Positive-mode metabolites in colonic feces of L-NAME/high-salt hypertensive mice

Colonic fecal contents were collected from mice made hypertensive with the nitric oxide synthase inhibitor L-NAME in drinking water and then kept on a 4% NaCl diet. They served as the untreated hypertensive group in a study testing a root extract of Achyranthes bidentata. Metabolites were profiled by reverse-phase LC-MS in positive ion mode.

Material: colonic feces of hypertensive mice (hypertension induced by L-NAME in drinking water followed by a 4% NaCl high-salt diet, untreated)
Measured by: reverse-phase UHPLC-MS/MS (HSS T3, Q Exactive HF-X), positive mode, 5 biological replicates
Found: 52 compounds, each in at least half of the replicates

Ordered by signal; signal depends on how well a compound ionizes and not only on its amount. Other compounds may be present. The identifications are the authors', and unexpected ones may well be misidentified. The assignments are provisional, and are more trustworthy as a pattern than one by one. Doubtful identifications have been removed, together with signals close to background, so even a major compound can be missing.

1. LPC 16:0
2. SPB 16:0;O2
3. LPC 22:6
4. Valine
5. gamma-Glu-Leu
6. Lysine
7. Methionine
8. Guanine
9. Taurocholic acid
10. Hypoxanthine
11. LPE 16:0
12. Betaine
13. 3-Oxocholic acid
14. Histidine
15. Phe-Pro
16. LPE 20:4
17. CAR 14:0
18. Pantothenic acid
19. Ala-Phe
20. Guanosine
21. Stearoyl ethanolamide
22. Ala-Leu
23. Oleoyl ethanolamide
24. Cytosine
25. Carnitine
26. Urocanic acid
27. Daidzein
28. Methionine sulfoxide
29. LPE 16:1
30. N6-Acetyllysine
31. CAR 3:0
32. 7-Methylguanine
33. 4-Pyridoxic acid
34. N-Acetylmethionine
35. 5-Hydroxyindoleacetic acid
36. N1-Acetylspermidine
37. Indole-3-carboxylic acid
38. Thymidine
39. 5'-Methylthioadenosine
40. Tryptophan
41. MG 18:1
42. 4-Guanidinobutanoic acid
43. PC 16:0_16:1
44. Cytidine
45. Lumichrome
46. Trimethylamine N-oxide
47. Oxindole
48. Urobilinogen
49. 2-Methylbutyrylcarnitine
50. CAR 6:0
51. Enterolactone
52. PC 14:0_18:2

Lysophospholipids such as LPC 16:0 and LPC 22:6 rank high, together with free amino acids, purines and the conjugated bile acid taurocholic acid. Daidzein probably comes from soy in the chow. Enterolactone is a lignan metabolite made by gut bacteria.